## TG 20:5_32:2

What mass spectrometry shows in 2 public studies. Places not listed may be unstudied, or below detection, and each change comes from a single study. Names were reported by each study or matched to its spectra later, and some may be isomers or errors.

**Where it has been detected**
EO771 cells (Mus musculus) — 1 study
blubber (Tursiops truncatus) — 1 study

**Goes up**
mouse EO771 breast cancer cells | palmitoleic acid (5 µM, 2 days) vs DMSO | 75-fold (n=3)